# Small polar metabolites in human blood plasma at rest (GC-MS)

EDTA plasma from young male wildland firefighters was sampled before a 45-minute strenuous hike in full gear. Metabolites were extracted with methanol, derivatized by methoxyamination and trimethylsilylation, and measured by GC-MS. GC-MS responses differ between compounds, so intensities are not directly comparable across metabolites.

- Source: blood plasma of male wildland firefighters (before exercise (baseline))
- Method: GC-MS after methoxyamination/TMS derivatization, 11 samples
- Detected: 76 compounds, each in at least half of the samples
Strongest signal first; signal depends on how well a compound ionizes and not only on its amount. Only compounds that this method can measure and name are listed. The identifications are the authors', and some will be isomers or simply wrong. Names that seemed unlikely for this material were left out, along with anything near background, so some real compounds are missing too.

1. Urea
2. Glucose
3. Phosphate
4. Cholesterol
5. Lactic acid
6. Alanine
7. Valine
8. Uric acid
9. 1,5-Anhydroglucitol
10. Proline
11. Leucine
12. Glutamine
13. Serine
14. Palmitic acid
15. Isoleucine
16. Threonine
17. Stearic acid
18. Phenylalanine
19. Ornithine
20. Tyrosine
21. beta-Alanine
22. Citric acid
23. alpha-Tocopherol
24. Mannose
25. Pyrophosphate
26. Cysteine
27. Oleic acid
28. 4-Hydroxybutyric acid
29. Pyruvic acid
30. 3-Hydroxybutyric acid
31. Succinic acid
32. Glycerol
33. Nonanoic acid
34. 2-Aminobutyric acid
35. Fumaric acid
36. Ethanolamine
37. 2-Hydroxy-3-methylbutyric acid
38. Glutamic acid
39. Cystine
40. Threonic acid
41. Myristic acid
42. Ketoleucine
43. Pyroglutamic acid
44. Oxalic acid
45. Creatinine
46. Mannitol
47. Glycerol 3-phosphate
48. 2-Oxoglutaric acid
49. 2,3-Dihydroxybutyric acid
50. gamma-Tocopherol
51. Erythritol
52. Glyceric acid
53. Pseudouridine
54. Glucuronic acid
55. Inositol phosphate
56. Xylitol
57. Glycolic acid
58. 2-Hydroxybutyric acid
59. Threitol
60. Quinic acid
61. MG 18:0
62. MG 16:0
63. Malic acid
64. Gluconic acid
65. Indole-3-propionic acid
66. Maltose
67. Ribitol
68. beta-Sitosterol
69. Aconitic acid
70. Campesterol
71. Phosphoethanolamine
72. Cholestanol
73. Lanosterol
74. N-Acetylneuraminic acid
75. scyllo-Inositol
76. Methionine

Urea, glucose, phosphate, cholesterol and lactate give the strongest signals, followed by amino acids such as alanine, valine and leucine. Diet-derived compounds such as 1,5-anhydroglucitol, quinic acid and plant sterols (beta-sitosterol, campesterol) are also detected.